**Lipid profile of mouse embryonic fibroblasts treated with erastin, the ACC inhibitor TOFA, or both (negative ion mode)**

SV40 large T-immortalized mouse embryonic fibroblasts were given vehicle, erastin, TOFA, or TOFA plus erastin for 8 h, and their lipids were profiled by reversed-phase LC-MS in negative ion mode. TOFA (5-(tetradecyloxy)-2-furoic acid) inhibits acetyl-CoA carboxylase, the first committed step of fatty acid synthesis. Erastin blocks cystine uptake and induces ferroptosis.

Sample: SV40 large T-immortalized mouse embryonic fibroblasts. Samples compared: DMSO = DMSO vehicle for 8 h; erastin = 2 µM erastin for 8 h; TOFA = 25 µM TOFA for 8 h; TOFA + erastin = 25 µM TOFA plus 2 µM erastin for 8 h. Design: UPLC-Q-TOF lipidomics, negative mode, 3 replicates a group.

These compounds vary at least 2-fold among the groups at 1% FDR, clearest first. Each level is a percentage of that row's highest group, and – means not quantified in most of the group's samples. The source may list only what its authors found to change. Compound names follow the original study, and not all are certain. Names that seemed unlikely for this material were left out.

LPC 20:4: DMSO = 18, erastin = 27, TOFA = 82, TOFA + erastin = 100; PI 16:0_20:5: DMSO = 100, erastin = 67, TOFA = 23, TOFA + erastin = 26; LPE 16:0: DMSO = 30, erastin = 43, TOFA = 100, TOFA + erastin = 76; LPE 18:0: DMSO = 30, erastin = 50, TOFA = 100, TOFA + erastin = 81; FA 16:1: DMSO = 65, erastin = 100, TOFA = 26, TOFA + erastin = 39; PC 14:0_16:0: DMSO = 100, erastin = 90, TOFA = 28, TOFA + erastin = 30; LPC 16:0: DMSO = 33, erastin = 38, TOFA = 100, TOFA + erastin = 86; LPC 18:1: DMSO = 30, erastin = 43, TOFA = 100, TOFA + erastin = 99; PI 18:0_22:6: DMSO = 36, erastin = 40, TOFA = 93, TOFA + erastin = 100; Cer 18:1;O2/24:1: DMSO = 82, erastin = 100, TOFA = 35, TOFA + erastin = 41; PG 18:1_20:4: DMSO = 100, erastin = 98, TOFA = 37, TOFA + erastin = 40; PE O-18:0_16:1: DMSO = 93, erastin = 100, TOFA = 31, TOFA + erastin = 30; PE 34:2: DMSO = 100, erastin = 100, TOFA = 35, TOFA + erastin = 37; Myristic acid: DMSO = 70, erastin = 100, TOFA = 38, TOFA + erastin = 40; PI 16:0_20:4: DMSO = 91, erastin = 100, TOFA = 45, TOFA + erastin = 44; PI 18:1_22:5: DMSO = 44, erastin = 40, TOFA = 100, TOFA + erastin = 90; PC 16:0_16:0: DMSO = 100, erastin = 98, TOFA = 49, TOFA + erastin = 41; PG 16:0_18:1: DMSO = 100, erastin = 85, TOFA = 47, TOFA + erastin = 42; PC 18:1_22:5: DMSO = 57, erastin = 38, TOFA = 100, TOFA + erastin = 93; Cer 18:1;O2/24:0: DMSO = 55, erastin = 100, TOFA = 31, TOFA + erastin = 34; PI 18:1_22:6: DMSO = 48, erastin = 41, TOFA = 100, TOFA + erastin = 99; PE P-16:0_22:6: DMSO = 100, erastin = 87, TOFA = 49, TOFA + erastin = 50; LPC 18:0: DMSO = 36, erastin = 38, TOFA = 100, TOFA + erastin = 69; PI 18:0_22:5: DMSO = 47, erastin = 51, TOFA = 100, TOFA + erastin = 99; FA 22:4: DMSO = 69, erastin = 100, TOFA = 36, TOFA + erastin = 78; LPE 18:1: DMSO = 45, erastin = 47, TOFA = 100, TOFA + erastin = 88; FA 18:1: DMSO = 71, erastin = 100, TOFA = 50, TOFA + erastin = 55.

Lysophosphatidylcholines and lysophosphatidylethanolamines peak in the two TOFA groups, as do PUFA-containing phosphatidylinositols such as PI 18:0_22:6. Species typical of de novo lipogenesis fall with TOFA, including myristic acid, FA 16:1, PC 14:0_16:0 and PC 16:0_16:0. Erastin alone stays close to vehicle for most rows.